Title: Lipids of left ventricular myocardium from healthy Sprague-Dawley rats

Left ventricles were taken from untreated control rats in a study of doxorubicin-induced heart failure and an herbal formula, shengxian decoction. The tissue was freeze-dried and powdered, and lipids were extracted with methanol and methyl tert-butyl ether. They were profiled by reverse-phase LC-MS in positive and negative ion modes. Lipids were annotated by accurate mass against a structure database, so acyl chain assignments are tentative.

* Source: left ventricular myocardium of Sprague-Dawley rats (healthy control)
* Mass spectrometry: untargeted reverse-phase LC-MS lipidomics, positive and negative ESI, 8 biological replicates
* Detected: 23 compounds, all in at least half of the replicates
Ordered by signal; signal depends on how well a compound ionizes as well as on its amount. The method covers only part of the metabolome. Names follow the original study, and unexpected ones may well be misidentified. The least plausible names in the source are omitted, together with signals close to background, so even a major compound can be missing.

rank	compound
1	PC 16:0_20:4
2	Coenzyme Q9
3	PC 18:0_18:2
4	PC 16:0_18:2
5	CAR 2:0
6	PC 16:0_22:6
7	PC 16:0_22:5
8	PC 18:0_22:6
9	PC 18:0_18:1
10	PE P-16:0/22:6
11	PC 18:0_22:5
12	Cer 18:0;O2/16:0
13	Cer 18:0;O2/18:0
14	PE P-18:1/22:6
15	Cer 18:0;O2/22:0
16	PE P-18:0/22:6
17	SM 18:1;O2/16:0
18	PC 18:0_22:4
19	PG 16:0_18:1
20	PI 18:0_20:4
21	PC 20:4
22	PC P-16:0/22:6
23	CAR 4:0

Phosphatidylcholines carrying arachidonate, linoleate or docosahexaenoate chains make up most of the top of the list. Coenzyme Q9, the main ubiquinone of rats, ranks high, in keeping with the mitochondria-rich heart, and acetylcarnitine is consistent with active fatty acid oxidation. Plasmalogen ethanolamine lipids with 22:6 chains, typical of cardiac membranes, are also prominent.